3beta-Hydroxy-5-cholestenoic acid

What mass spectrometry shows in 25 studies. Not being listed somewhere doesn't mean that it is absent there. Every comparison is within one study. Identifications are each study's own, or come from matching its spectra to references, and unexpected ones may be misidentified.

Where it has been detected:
- blood plasma (Homo sapiens)	12 studies
- blood serum (Homo sapiens)	7 studies
- feces (Homo sapiens)	2 studies
- cecal contents (Mus musculus)	2 studies
- feces (Felis catus)	1 study
- feces (Mus musculus)	1 study
- cecal content (Rattus norvegicus)	1 study
- blood serum (Rattus norvegicus)	1 study
- blood serum (Sus scrofa)	1 study

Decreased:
- human EDTA blood plasma from adults in HLA-identical sibling stem cell transplant pairs; transplant recipients at acute GVHD onset vs healthy sibling donors: 1.7-fold (n=26)